## Kaempferol

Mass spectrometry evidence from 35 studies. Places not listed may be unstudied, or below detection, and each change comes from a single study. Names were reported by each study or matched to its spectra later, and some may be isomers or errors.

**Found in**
• wine (Vitis vinifera) — 3 studies
• leaf (Camellia sinensis) — 2 studies
• feces (Homo sapiens) — 2 studies
• leaf (Anteremanthus hatschbachii) — 1 study
• hindgut (Apis mellifera) — 1 study
• leaf (Arabidopsis thaliana) — 1 study
• leaf (Arabidopsis thaliana with Pseudomonas syringae) — 1 study
• leaf (Baccharis organensis) — 1 study
• leaf (Blanchetia heterotricha) — 1 study
• pericarp (Capsicum annuum) — 1 study
• calyx (Capsicum annuum) — 1 study
• feces (Cervus elaphus) — 1 study
• leaf (Chresta hatschbachii) — 1 study
• leaf (Chresta plantaginifolia) — 1 study
• leaf (Chronopappus bifrons) — 1 study
• pistil (Clematis) — 1 study
• whole plant (Cremastra appendiculata) — 1 study
• leaf (Cynara scolymus) — 1 study
• leaf (Espeletia spp.) — 1 study
• fruit (Fragaria x ananassa) — 1 study
• leaf (Ginkgo biloba) — 1 study
• root (Gossypium hirsutum) — 1 study
• stem (Hemerocallis citrina) — 1 study
• leaf (Hemerocallis citrina) — 1 study
• flower (Hemerocallis citrina) — 1 study
• leaf (Heterocoma gracilis) — 1 study
• leaf (Nicotiana tabacum) — 1 study
• needle (Pinus nigra) — 1 study
• root (Prunus mume with Prunus persica) — 1 study
• root (Prunus mume) — 1 study
• stem (Prunus mume) — 1 study
• stem (Prunus mume with Prunus persica) — 1 study
• berry (Ribes nigrum) — 1 study
• petal (Rosa chinensis) — 1 study
• bark (Salix integra) — 1 study
• bark (Salix miyabeana) — 1 study
• bark (Salix × jiangsuensis) — 1 study
• fruit (Solanum lycopersicum) — 1 study
• leaf (Tanacetum parthenium) — 1 study
• flower (Vitex negundo) — 1 study
• stem (Vitex negundo) — 1 study
• leaf (Vitex negundo) — 1 study
• leaf (Vitis vinifera) — 1 study
• pasture forage (microbial community) — 1 study
• forest soil (microbial community) — 1 study

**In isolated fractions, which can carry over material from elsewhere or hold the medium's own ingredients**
• cell suspension culture, soluble fraction (Arabidopsis thaliana) — 1 study
• fruit, extracellular vesicles (Hippophae rhamnoides) — 1 study
• leaf, aqueous extract (Ilex paraguariensis) — 1 study
• cultured cells, culture medium (Saccharomyces cerevisiae) — 1 study

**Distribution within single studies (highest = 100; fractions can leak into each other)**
• Vitex negundo: flower 100, leaf 30, stem 29
• Hemerocallis citrina: leaf 100, flower 28, stem 5, root 1

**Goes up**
• 24 °C vs 18 °C, both under natural long day — ripe berries of blackcurrant (Ribes nigrum cv. Narve Viking) — 1.8× (n=4)
• outdoor ambient vs phytotron natural long day at 18 °C — ripe berries of blackcurrant (Ribes nigrum cv. Narve Viking) — 2× (n=4)
• wild vs captive red deer — feces of Gansu red deer (Cervus elaphus kansuensis) — 11× (n=6)
• FaCMT3 mutant vs wild type, full red fruit — fruit of cultivated strawberry (Fragaria x ananassa 'Benihoppe') — 1.9× (n=3)
• esca scorched leaves vs healthy vines — leaves of field-grown Vitis vinifera 'Malvasia Fina' vines — 3.4× (n=6)
• esca scorched vs chlorotic leaves — leaves of field-grown Vitis vinifera 'Malvasia Fina' vines — 2.6× (n=6)

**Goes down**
• white vs full red stage, FaCMT3 mutant fruit — fruit of cultivated strawberry (Fragaria x ananassa 'Benihoppe') — 4.7× (n=6)

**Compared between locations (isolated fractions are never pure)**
• flower vs stem — Vitex negundo — 3.6× higher (n=3)
• flower vs leaf — Vitex negundo — 3.3× higher (n=3)
• flowers vs roots — freeze-dried tissue of field-grown Hemerocallis citrina cv. Datonghuanghua plants — 150× higher (n=3, technical repeats)
• flowers vs leaves — freeze-dried tissue of field-grown Hemerocallis citrina cv. Datonghuanghua plants — 3.1× lower (n=3, technical repeats)
• leaves vs roots — freeze-dried tissue of field-grown Hemerocallis citrina cv. Datonghuanghua plants — 550× higher (n=3, technical repeats)
• stems vs roots — freeze-dried tissue of field-grown Hemerocallis citrina cv. Datonghuanghua plants — 29× higher (n=3, technical repeats)
• Sangiovese wines from Tuscany vs Sangiovese wines from Romagna — single-cultivar red wines from Vitis vinifera grapes (2016 vintage, before malolactic fermentation) — 11× lower (n=7)